# Leu-Thr

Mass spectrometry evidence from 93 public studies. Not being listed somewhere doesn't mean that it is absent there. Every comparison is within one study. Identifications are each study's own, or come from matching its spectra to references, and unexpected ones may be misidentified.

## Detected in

feces (Mus musculus) — 14 studies
feces (Homo sapiens) — 10 studies
colon contents (Mus musculus) — 6 studies
cecal contents (Mus musculus) — 5 studies
cecal contents (Rattus norvegicus) — 2 studies
intestinal contents (Acrossocheilus fasciatus) — 1 study
cultured cells (Alexandrium pacificum) — 1 study
abdomen (Apis mellifera) — 1 study
whole plant (Arabidopsis thaliana) — 1 study
leaf (Arabidopsis thaliana) — 1 study
leaf (Arabidopsis thaliana with Pseudomonas syringae) — 1 study
polyp (Aurelia coerulea) — 1 study
polyp (Aurelia coerulea with Bacillus paramycoides) — 1 study
fruiting body (Auricularia heimuer) — 1 study
cultured cells (Auxenochlorella pyrenoidosa) — 1 study
leaf (Avena sativa) — 1 study
coelomic fluid (Azumapecten farreri) — 1 study
midgut (Bombyx mori) — 1 study
rumen fluid (Bos taurus) — 1 study
leaf (Camellia sinensis) — 1 study
seed (Chenopodium quinoa) — 1 study
pistil (Clematis) — 1 study
cecal contents (Gallus gallus) — 1 study
cecum (Gallus gallus) — 1 study
cultured cells (Hannaella zeae) — 1 study
AGS cells (Homo sapiens) — 1 study
breast milk (Homo sapiens) — 1 study
skin fibroblasts (Homo sapiens) — 1 study
A549 cells (Homo sapiens) — 1 study
A549 cells (Homo sapiens with Alphainfluenzavirus influenzae) — 1 study
saliva (Homo sapiens) — 1 study
cervicovaginal fluid (Homo sapiens) — 1 study
colorectum (Homo sapiens) — 1 study
liver (Mus musculus) — 1 study
tumor-associated macrophages (Mus musculus) — 1 study
feces (Mus musculus with Saccharomyces boulardii) — 1 study
cultured cells (Nostoc sp.) — 1 study
longissimus dorsi muscle (Oryctolagus cuniculus) — 1 study
rumen fluid (Ovis aries) — 1 study
colonic contents (Ovis aries) — 1 study
feces (Ovis aries) — 1 study
rumen contents (Ovis aries) — 1 study
gill (Penaeus vannamei) — 1 study
mycelium (Penicillium italicum) — 1 study
hemolymph (Plagiodera versicolora) — 1 study
cultured cells (Proteus mirabilis) — 1 study
cultured cells (Pseudomonas aeruginosa) — 1 study
INS-1 cells (Rattus norvegicus) — 1 study
feces (Rattus norvegicus) — 1 study
shoot (Secale cereale) — 1 study
midgut (Sesamia inferens) — 1 study
intestinal contents (Siniperca chuatsi) — 1 study
fruit (Solanum lycopersicum) — 1 study
biceps femoris muscle (Sus scrofa) — 1 study
cane (Vitis vinifera) — 1 study

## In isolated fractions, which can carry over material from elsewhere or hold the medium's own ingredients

cultured cells, culture medium (Akkermansia muciniphila) — 1 study
cell suspension culture, soluble fraction (Arabidopsis thaliana) — 1 study
cultured cells, culture medium (Enterococcus faecium) — 1 study
root, root exudates (Glycine max) — 1 study
cultured cells, culture medium (Gordonia sp. HAEJ-1) — 1 study
cultured cells, culture medium (Leucobacter sp. HA-1 with Gordonia sp. HAEJ-1) — 1 study
cultured cells, culture medium (Rhizopus microsporus) — 1 study
cultured cells, culture medium (Saccharomyces cerevisiae) — 1 study
cultured cells, culture medium (Saccharomyces cerevisiae with Weissella confusa) — 1 study
cultured cells, culture medium (Streptomyces sp. HU2014) — 1 study
cultured cells, culture medium (Weissella confusa) — 1 study
synthetic bacterial community culture, culture medium (microbial community) — 1 study

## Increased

high-fat diet vs normal chow, both under normal light/dark cycle — cecal contents of male C57BL/6J mice — 9.1× (n=6)
high-fat diet vs control diet — feces of mice — 3.9× (n=3)

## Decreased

influenza A H1N1 (WSN) infection vs mock — human A549 lung adenocarcinoma cells — 5.8× (n=6)
Weissella confusa-conditioned medium vs fresh YPDM — culture supernatant of Saccharomyces cerevisiae F23 — 1.7× (n=3)
after vs before S. cerevisiae F23 cultivation in Weissella-conditioned medium — culture supernatant of Saccharomyces cerevisiae F23 vs culture supernatant of Weissella confusa AR1038 grown in YPDM, filter-sterilized — 1.5× (n=3)
Sphingomonas paucimobilis-conditioned vs uninoculated LB medium — LB broth culture supernatant for Sphingomonas paucimobilis — 3.2× (n=3)
post-cholecystectomy diarrhea vs healthy — human stool — 2.4× (n=17)
Hypsizygus marmoreus vs none, both on a high-fat diet — feces of mice — 3.7× (n=5)